GlcCer 40:1;O2

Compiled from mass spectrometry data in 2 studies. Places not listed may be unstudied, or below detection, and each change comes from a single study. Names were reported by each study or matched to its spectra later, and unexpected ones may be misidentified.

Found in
• THP-1 macrophages (Homo sapiens): 1 study
• liver (Mus musculus): 1 study

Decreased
• hepatocyte PGC-1α4 overexpression vs Alb-Cre control, males on MASLD diet — liver of male mice fed a high-fat, high-fructose, cholesterol-rich diet — 2.1-fold (n=11)